Metabolites detected in the intestinal contents of common carp (Cyprinus carpio) by HILIC LC-MS, positive ion mode

Intestinal contents were taken from common carp after 56 days on a high-carbohydrate, high-fat diet, with or without the probiotic Enterococcus faecalis, and a 24-hour fast. Gut contents combine feed residues, the resident microbial community and material from the host. Extracts were separated by hydrophilic-interaction chromatography and identified by accurate mass, retention time and fragmentation spectra matched to standards.

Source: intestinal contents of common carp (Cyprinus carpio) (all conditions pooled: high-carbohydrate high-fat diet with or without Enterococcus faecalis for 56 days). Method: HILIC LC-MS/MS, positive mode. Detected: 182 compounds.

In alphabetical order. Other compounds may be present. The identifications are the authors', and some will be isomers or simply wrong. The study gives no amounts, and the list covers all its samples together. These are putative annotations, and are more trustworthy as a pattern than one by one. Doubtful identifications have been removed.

- 1-Methylguanine
- 1-Methylguanosine
- 1-Methylhistamine
- 4-Guanidinobutanoic acid
- Adenosine
- ADP
- Ala-Arg
- Ala-Asp
- Ala-Pro
- AMP
- Arg-Ala
- Arg-Gln
- Arg-Leu
- Arg-Met
- Arg-Thr
- Arg-Tyr
- Arg-Val
- Arginine
- Asn-Arg
- Asn-Glu
- Asn-Lys
- Asp-Arg
- Asparagine
- Betaine
- CAR 10:0
- CAR 12:0
- CAR 14:0
- CAR 14:1
- CAR 16:1
- CAR 18:0
- CAR 18:1
- CAR 18:2
- CAR 2:0
- CAR 3:0
- CAR 4:0
- CAR 5:0
- CAR 6:0
- Carnitine
- Choline
- Citrulline
- CMP
- Creatine
- Creatinine
- Cystathionine
- Cystine
- Cytidine
- dAMP
- Deoxyinosine
- FAD
- GABA
- gamma-Glu-Gln
- gamma-Glu-Leu
- gamma-Glu-Lys
- gamma-Glu-Met
- gamma-Glu-Thr
- GDP
- Gln-Phe
- Glu-Arg
- Glu-Leu
- Glu-Lys
- Glu-Thr
- Glucose 1-phosphate
- Glutamine
- Glutarylcarnitine
- Gly-Arg
- Gly-Met
- Glycerophosphocholine
- Glycerophosphoethanolamine
- Glycine
- Guanine
- Guanosine
- HexCer 18:1;O2/16:0
- His-Ala
- His-Phe
- His-Thr
- Histamine
- Hypotaurine
- Hypoxanthine
- Ile-Gln
- Ile-His
- Ile-Leu
- Ile-Pro
- IMP
- Inosine
- Leu-Ala
- Leu-Lys
- Leu-Phe
- Leu-Tyr
- LPC 14:0
- LPC 16:1
- LPC 18:0
- LPC 18:1
- LPC 18:2
- LPE 18:0
- LPI 18:0
- LPI 18:1
- LPI 20:4
- Lys-Ala
- Lys-Gln
- Lys-Gly
- Lys-Leu
- Lys-Pro
- Met-Ile
- Met-Val
- Methionine sulfoxide
- N-Acetylarginine
- N1-Acetylspermine
- N6,N6,N6-Trimethyllysine
- N6-Acetyllysine
- Nicotinamide
- Nicotinamide riboside
- Nicotinic acid
- Nonanoylcarnitine
- Ornithine
- Pantetheine
- PC 14:0_16:0
- PC 16:0_18:1
- PC 16:0_20:5
- PC 20:4_22:6
- PC 22:6_22:6
- PC 38:6
- PC 42:6
- PC 42:7
- PC 44:12
- PC O-18:1_22:6
- PE 18:2_18:2
- Phe-Ala
- Phe-Asp
- Phe-Glu
- Phe-Lys
- Phe-Ser
- Phe-Trp
- Phenylalanine
- Phosphocholine
- Pro-Arg
- Pro-Asp
- Pro-Glu
- Pro-Hyp
- Pro-Lys
- Pro-Met
- Pro-Phe
- Pro-Val
- Pyridoxal
- Riboflavin
- S-Adenosylmethionine
- Ser-Arg
- Ser-Glu
- Ser-Gly
- Ser-Lys
- Ser-Pro
- Ser-Ser
- Ser-Tyr
- Ser-Val
- Serine
- SM 18:0;O2/16:0
- SM 18:1;O2/18:0
- SM 18:1;O2/24:1
- Thr-Ala
- Thr-Arg
- Thr-Gln
- Thr-Lys
- Thr-Ser
- Threonine
- Trimethylamine N-oxide
- Trp-Ser
- Tyr-Ala
- Tyr-Gly
- Tyr-His
- Tyr-Val
- UDP-N-acetylglucosamine
- UMP
- Uridine
- Urocanic acid
- Val-Ala
- Val-Arg
- Val-Asn
- Val-Gly
- Val-Phe
- Val-Pro
- Val-Ser
- Val-Val
- Valine

A series of acylcarnitines was detected, from acetylcarnitine (CAR 2:0) up to 18-carbon species, together with free carnitine. Numerous dipeptides point to ongoing protein digestion, and several gamma-glutamyl peptides were also found. Trimethylamine N-oxide, an osmolyte abundant in marine fish tissues, was also detected. The list covers all fish pooled and carries no amounts.